**Serum metabolites of transported Simmental calves with or without alkaline mineral water, before and after road transport (negative-ion LC-MS)**

Simmental crossbred calves of about 8 months were commingled for 3 days on a farm, moved 30 hours by truck without food or water, and then kept at a feedlot on a total mixed ration. One pen received an alkaline mineral water additive, an electrolyte supplement containing several minerals, in its drinking water during commingling and for 30 days after arrival, while the other pen did not. Serum was sampled before transport and 30 and 60 days after arrival, and profiled by untargeted reverse-phase LC-MS in negative ion mode.

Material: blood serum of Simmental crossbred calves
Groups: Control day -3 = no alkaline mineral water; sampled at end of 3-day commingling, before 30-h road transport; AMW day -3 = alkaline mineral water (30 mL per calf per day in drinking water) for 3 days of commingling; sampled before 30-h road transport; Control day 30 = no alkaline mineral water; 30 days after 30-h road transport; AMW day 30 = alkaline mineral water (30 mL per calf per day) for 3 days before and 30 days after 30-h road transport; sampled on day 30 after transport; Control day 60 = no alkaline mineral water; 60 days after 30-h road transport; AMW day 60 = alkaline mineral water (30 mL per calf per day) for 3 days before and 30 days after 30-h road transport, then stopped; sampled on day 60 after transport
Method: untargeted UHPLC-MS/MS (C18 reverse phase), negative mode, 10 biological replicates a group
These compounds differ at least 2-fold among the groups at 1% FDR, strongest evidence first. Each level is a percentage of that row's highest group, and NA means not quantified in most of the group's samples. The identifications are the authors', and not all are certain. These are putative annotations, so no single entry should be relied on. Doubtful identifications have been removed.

| Name | Control day -3 | AMW day -3 | Control day 30 | AMW day 30 | Control day 60 | AMW day 60 |
| --- | --- | --- | --- | --- | --- | --- |
| Indolelactic acid | 100 | 73 | 47 | 45 | 16 | 17 |
| Docosapentaenoic acid | 72 | 100 | 33 | 46 | 24 | 26 |
| Docosahexaenoic acid | 90 | 100 | 37 | 48 | 25 | 24 |
| LPC 22:6 | 58 | 100 | 26 | 23 | 24 | 22 |
| FA 20:1 | 92 | 100 | 29 | 30 | 32 | 32 |
| Isovalerylglycine | 28 | 33 | 96 | 100 | 78 | 79 |
| Palmitic acid | 88 | 100 | 34 | 31 | 42 | 38 |
| Hydrocinnamic acid | 92 | 100 | 57 | 54 | 25 | 36 |
| Citrulline | 37 | 49 | 83 | 85 | 100 | 96 |
| LPC 22:5 | 62 | 100 | 33 | 30 | 34 | 29 |
| Stearic acid | 79 | 100 | 41 | 34 | 49 | 47 |
| Glutaric acid | 40 | 51 | 77 | 100 | 60 | 60 |
| LPC 14:0 | 71 | 100 | 56 | 36 | 52 | 44 |
| 2-Oxoglutaric acid | 37 | 48 | 72 | 71 | 90 | 100 |
| 2-Hydroxyisocaproic acid | 100 | 93 | 58 | 70 | 47 | 43 |
| Adrenic acid | 96 | 100 | 61 | 72 | 43 | 45 |
| 12,13-DiHOME | 100 | 52 | 29 | 49 | 53 | 48 |
| LPC 20:5 | 56 | 100 | 49 | 37 | 68 | 51 |
| CAR 16:0 | 49 | 44 | 100 | 56 | 73 | 69 |
| Allantoin | 49 | 56 | 100 | 72 | 86 | 83 |
| Pentadecanoic acid | 89 | 100 | 56 | 47 | 63 | 60 |
| Gluconic acid | 43 | 54 | 100 | 90 | 96 | 97 |
| FA 22:5 | 100 | 83 | 58 | 47 | 46 | 44 |
| Cholic acid | 48 | 51 | 100 | 82 | 89 | 90 |
| Citric acid | 45 | 64 | 85 | 83 | 93 | 100 |
| LPC 18:3 | 48 | 80 | 80 | 63 | 100 | 89 |

Long-chain fatty acids (palmitic, stearic, docosahexaenoic, docosapentaenoic) and several lysophosphatidylcholines peak before transport and fall to roughly a third to half by day 30, whereas citrulline, 2-oxoglutarate and citric acid are higher after arrival. The pre-transport samples were taken at a different site and on a hay-and-concentrate diet, so differences over time mix transport, diet change, location and growth. Supplemented and control calves were housed in separate pens throughout.